Metabolites in bronchoalveolar lavage fluid from children with community-acquired pneumonia without ARDS (positive ion mode)

Children with community-acquired pneumonia who underwent therapeutic bronchoalveolar lavage, and who did not progress to acute respiratory distress syndrome, provided lavage fluid for untargeted metabolomics. Extracts were analysed by reverse-phase LC-MS/MS in positive ionization mode, which favours amines, amino acids, acylcarnitines and many lipids. The fluid samples the airway lining and so mixes host cell, plasma-derived and microbial metabolites.

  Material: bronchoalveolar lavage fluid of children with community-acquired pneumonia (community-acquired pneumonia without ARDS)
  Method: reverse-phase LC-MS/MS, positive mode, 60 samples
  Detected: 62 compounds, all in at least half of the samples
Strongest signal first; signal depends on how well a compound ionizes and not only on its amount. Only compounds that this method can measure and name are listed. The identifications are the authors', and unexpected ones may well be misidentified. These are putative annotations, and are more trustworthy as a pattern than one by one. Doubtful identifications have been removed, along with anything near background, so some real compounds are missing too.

Leucine; PC 16:1_18:0: detected in 58 of 60; Spermine; Sphinganine: detected in 57 of 60; Val-Leu: detected in 54 of 60; LPE P-16:0: detected in 57 of 60; Carnitine; Val-Ile: detected in 57 of 60; Sphingosine: detected in 59 of 60; Phe-Ile; Creatine; Ser-Leu: detected in 56 of 60; Proline; Ala-Ile: detected in 59 of 60; MG 18:1: detected in 57 of 60; Uridine: detected in 57 of 60; Asp-Val; Spermidine: detected in 57 of 60; N-Acetylneuraminic acid; Val-Val: detected in 58 of 60; gamma-Glu-Val: detected in 57 of 60.
Asp-Phe: detected in 55 of 60; Lys-Ile: detected in 59 of 60; Picolinic acid; N6-Acetyllysine; CAR 6:0: detected in 57 of 60; Nicotinic acid; Ser-Val: detected in 55 of 60; Nicotinamide; Phe-Phe: detected in 47 of 60; CAR 8:0: detected in 55 of 60; Pyroglutamic acid; LPC O-16:0: detected in 58 of 60; Val-Phe: detected in 43 of 60; Ala-Phe: detected in 56 of 60; Asp-Tyr: detected in 58 of 60; Phe-Gly: detected in 58 of 60; Lys-Leu: detected in 57 of 60; N2,N2-Dimethylguanosine: detected in 57 of 60; Arg-Val: detected in 57 of 60; Tyr-Leu: detected in 42 of 60; Phosphate.
CAR 10:0: detected in 53 of 60; Deoxycarnitine; Ala-Ala; 7-Methylguanine: detected in 59 of 60; Met-Leu: detected in 54 of 60; CAR 12:0: detected in 51 of 60; CAR 14:0: detected in 54 of 60; Thymine; Uric acid; 5-Hydroxyindoleacetic acid: detected in 58 of 60; Methionine sulfoxide; Met-Ile: detected in 40 of 60; DG 18:0_20:4: detected in 45 of 60; Ornithine: detected in 53 of 60; 9-HODE: detected in 50 of 60; Pyridoxine: detected in 57 of 60; Deoxyguanosine: detected in 36 of 60; Ergothioneine: detected in 42 of 60; Salbutamol: detected in 58 of 60; Ala-Met: detected in 56 of 60.

Leucine is the top-ranked metabolite, and short dipeptides containing branched-chain residues (Val-Leu, Val-Ile, Phe-Ile) are prominent, which is consistent with protein breakdown in inflamed airways. The polyamines spermine and spermidine, the sphingoid bases sphinganine and sphingosine, and free carnitine together with a series of medium- and long-chain acylcarnitines are also detected. Salbutamol is a bronchodilator that these children were probably given as treatment, not a product of their metabolism.